# Colon fecal metabolites after experimental subarachnoid hemorrhage versus sham surgery in male C57BL/6J mice (negative-mode LC-MS)

Subarachnoid hemorrhage was modelled in adult male C57BL/6J mice by injecting 60 µL of arterial blood from a donor mouse into the cistern near the optic chiasm. Sham mice received the same operation with saline. Colon feces were collected 24 h later and profiled by untargeted reverse-phase LC-MS in negative ion mode. The study asks whether brain hemorrhage alters the gut microbiota and its metabolites, including bacterially produced short-chain fatty acids such as butyrate.

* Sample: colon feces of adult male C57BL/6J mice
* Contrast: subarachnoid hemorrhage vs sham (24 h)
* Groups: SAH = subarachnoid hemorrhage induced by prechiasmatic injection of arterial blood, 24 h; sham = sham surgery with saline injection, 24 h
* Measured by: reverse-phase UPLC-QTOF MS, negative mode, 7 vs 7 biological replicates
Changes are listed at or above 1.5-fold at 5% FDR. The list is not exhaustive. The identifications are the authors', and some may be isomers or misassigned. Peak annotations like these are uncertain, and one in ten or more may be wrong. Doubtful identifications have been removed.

Of 53 compounds tested, 14 were higher and 13 lower in “SAH” than in “sham”.

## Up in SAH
* Bilirubin	5.7x, 7/7 agree
* Succinic acid	4x, 7/7 agree
* Uracil	3.6x, 7/7 agree
* Methylmalonic acid	2.7x, 6/7 agree
* 3-Hydroxymyristic acid	2.4x, 6/7 agree
* Glutamic acid	2.2x, 7/7 agree
* LPE 18:1	2x, 7/7 agree
* FA 20:1	1.8x, 7/7 agree
* N-Acetylaspartic acid	1.8x, 7/7 agree
* FA 22:6	1.8x, 7/7 agree
* FA 22:5	1.8x, 6/7 agree
* Malic acid	1.7x, 7/7 agree
* N-Acetylglutamic acid	1.6x, 6/7 agree
* Phenylalanine	1.5x, 7/7 agree

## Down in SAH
* Dodecanedioic acid	17x, 7/7 agree
* Tetradecanedioic acid	10x, 7/7 agree
* Undecanedioic acid	5.2x, 7/7 agree
* Deoxyuridine	4.8x, 7/7 agree
* Hypoxanthine	3.1x, 7/7 agree
* Sebacic acid	2.8x, 7/7 agree
* 9,12,13-TriHOME	2.6x, 6/7 agree
* 4-Pyridoxic acid	2.4x, 7/7 agree
* Indole-3-carboxaldehyde	2.4x, 7/7 agree
* Enterolactone	2.3x, 7/7 agree
* Hyodeoxycholic acid	2x, 7/7 agree
* Azelaic acid	1.9x, 7/7 agree
* 4-Hydroxybenzaldehyde	1.8x, 6/7 agree

A series of dicarboxylic acids is lower after hemorrhage, most strongly dodecanedioic and tetradecanedioic acid, followed by undecanedioic, sebacic and azelaic acid. Bilirubin, succinic acid and uracil are higher. Mice with hemorrhage are more severely ill than sham-operated mice and may eat less and have slower gut transit, so some of these differences may reflect altered feeding rather than a specific effect of the bleed.